Pro-Gly

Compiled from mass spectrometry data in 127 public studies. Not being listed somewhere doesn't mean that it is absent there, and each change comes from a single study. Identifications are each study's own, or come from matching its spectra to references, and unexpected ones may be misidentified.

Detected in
blood plasma (Homo sapiens) — 13 studies
feces (Mus musculus) — 10 studies
feces (Homo sapiens) — 9 studies
blood serum (Mus musculus) — 7 studies
blood serum (Homo sapiens) — 6 studies
liver (Mus musculus) — 6 studies
urine (Homo sapiens) — 3 studies
saliva (Homo sapiens) — 3 studies
cecal contents (Mus musculus) — 3 studies
gastrocnemius muscle (Mus musculus) — 3 studies
cecal contents (Gallus gallus) — 2 studies
colon contents (Mus musculus) — 2 studies
blood plasma (Mus musculus) — 2 studies
quadriceps muscle (Mus musculus) — 2 studies
brain (Mus musculus) — 2 studies
intestinal contents (Acrossocheilus fasciatus) — 1 study
leaf (Amaranthus caudatus) — 1 study
leaf (Amaranthus cruentus) — 1 study
leaf (Amaranthus hypochondriacus) — 1 study
whole larva (Bombyx mori) — 1 study
jejunal contents (Bos taurus) — 1 study
antler tip mesenchyme (Cervus nippon) — 1 study
intestinal contents (Cyprinus carpio) — 1 study
hindgut (Cyprinus carpio) — 1 study
hindgut (Cyprinus carpio with Aeromonas hydrophila) — 1 study
whole body (Drosophila melanogaster) — 1 study
head (Drosophila melanogaster) — 1 study
liver (Eleutheronema tetradactylum) — 1 study
cultured cells (Enterococcus faecalis) — 1 study
jejunal contents (Gallus gallus) — 1 study
liver (Gallus gallus) — 1 study
HEK293 cells (Homo sapiens) — 1 study
HL-60 cells (Homo sapiens) — 1 study
colostrum (Homo sapiens) — 1 study
nasal lavage fluid (Homo sapiens) — 1 study
sputum (Homo sapiens) — 1 study
Ramos cells (Homo sapiens) — 1 study
PC-3M cells (Homo sapiens) — 1 study
skin (Homo sapiens) — 1 study
patient-derived xenograft tumor (Homo sapiens with Mus musculus) — 1 study
breast tumor (Homo sapiens) — 1 study
meconium (Homo sapiens) — 1 study
MCF-7 cells (Homo sapiens) — 1 study
MDA-MB-231 cells (Homo sapiens) — 1 study
glioblastoma xenograft (Homo sapiens with Mus musculus) — 1 study
colorectum (Homo sapiens) — 1 study
pancreas (Homo sapiens) — 1 study
Panc 10.05 cells (Homo sapiens) — 1 study
ISE6 cells (Ixodes scapularis) — 1 study
ISE6 cells (Ixodes scapularis with Anaplasma phagocytophilum) — 1 study
ISE6 cells (Ixodes scapularis with Borrelia burgdorferi) — 1 study
ISE6 cells (Ixodes scapularis with Rickettsia buchneri) — 1 study
colon (Macaca fascicularis) — 1 study
seed (Medicago truncatula) — 1 study
duodenal contents (Mus musculus) — 1 study
jejunal contents (Mus musculus) — 1 study
ileal contents (Mus musculus) — 1 study
heart left ventricle (Mus musculus) — 1 study
feces (Mus musculus with Rhizopus microsporus) — 1 study
RAW264.7 cells (Mus musculus) — 1 study
colon (Mus musculus) — 1 study
MSIE cells (Mus musculus) — 1 study
intestine (Mus musculus) — 1 study
intestinal contents (Mus musculus) — 1 study
intestinal contents (Mus musculus with Escherichia coli) — 1 study
NIH-3T3 cells (Mus musculus) — 1 study
skeletal muscle (Mus musculus) — 1 study
embryonic stem cells (Mus musculus) — 1 study
prostate (Mus musculus) — 1 study
placenta (Mus musculus) — 1 study
fetal serum (Mus musculus) — 1 study
embryonic fibroblasts (Mus musculus) — 1 study
striatum (Mus musculus) — 1 study
heart (Mus musculus) — 1 study
longissimus dorsi muscle (Oryctolagus cuniculus) — 1 study
rumen contents (Ovis aries) — 1 study
longissimus dorsi muscle (Ovis aries) — 1 study
feces (Panthera tigris altaica) — 1 study
cultured cells (Proteus mirabilis) — 1 study
liver (Rattus norvegicus) — 1 study
cecal content (Rattus norvegicus) — 1 study
blood serum (Rattus norvegicus) — 1 study
esophagus (Rattus norvegicus) — 1 study
cultured cells (Saccharomyces cerevisiae) — 1 study
cultured cells (Salmonella enterica) — 1 study
intestine (Seriola dumerili) — 1 study
intestinal contents (Siniperca chuatsi) — 1 study
cultured cells (Streptomyces clavuligerus) — 1 study
cultured cells (Streptomyces virginiae) — 1 study
blood serum (Sus scrofa) — 1 study
heart (Sus scrofa) — 1 study
leaf (Vitis vinifera) — 1 study

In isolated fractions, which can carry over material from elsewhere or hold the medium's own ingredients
cell suspension culture, soluble fraction (Arabidopsis thaliana) — 1 study
cultured cells, culture medium (Enterococcus faecalis) — 1 study
gastric cancer organoids, culture medium (Homo sapiens) — 1 study
cultured cells, culture medium (Klebsiella aerogenes) — 1 study
cultured cells, culture medium (Lacticaseibacillus rhamnosus) — 1 study
cultured cells, culture medium (Limosilactobacillus fermentum) — 1 study
cultured cells, culture medium (Morganella morganii) — 1 study
cultured cells, culture medium (Providencia stuartii) — 1 study
cultured cells, culture medium (Rhizopus microsporus) — 1 study
cultured cells, culture medium (Staphylococcus aureus) — 1 study
cultured cells, culture medium (Streptomyces sp. HU2014) — 1 study

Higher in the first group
human blood plasma; rheumatoid arthritis stage I vs healthy: 4.5-fold (n=15)
conditioned MRS culture medium of Limosilactobacillus fermentum strain M5e grown anaerobically; 6400 µmol/L uric acid (48 h) vs plain MRS medium: 2.5-fold (n=3)
mycelium of Streptomyces strain KH13 (Streptomyces virginiae) scraped from CPDA plates; confrontation culture with fungal pathogen vs KH13 grown alone: 11-fold (n=3)
feces of female C57BL/6J mice; antibiotic treatment vs untreated: 3.3-fold (n=8)
Ixodes scapularis ISE6 embryonic cells; Borrelia burgdorferi infection (1 h) vs uninfected: 4.2-fold (n=4)

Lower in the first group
human EDTA blood plasma from adults in HLA-identical sibling stem cell transplant pairs; transplant recipients at acute GVHD onset vs healthy sibling donors: 2-fold (n=26)
blood serum of 87-week-old female C57BL/6J mice; calorie restriction in two meals (fasted overnight) vs ad libitum feeding (not fasted): 1.6-fold (n=8)
cecal content of 7-week-old female C57BL/6 mice; Charles River (hyperparasitemia-susceptible) vs Jackson (resistant) vendor mice: 1.7-fold (n=6)
left ventricular myocardium of male C57BL/6J mice; myocardial ischemia-reperfusion (infarct border zone) vs sham: 1.6-fold (n=8)
liver of C57BL/6 mice; postnatal day 56 vs postnatal day 21, vehicle-treated: 2-fold (n=6)
skin biopsies from the lower leg of older human adults; acute wound edge day 1 vs unwounded skin: 2.3-fold (n=13)
skin biopsies from the lower leg of older human adults; acute wound edge day 7 vs unwounded skin: 4.6-fold (n=13)
skin biopsies from the lower leg of older human adults; chronic venous ulcer edge vs unwounded skin: 5.7-fold (n=9)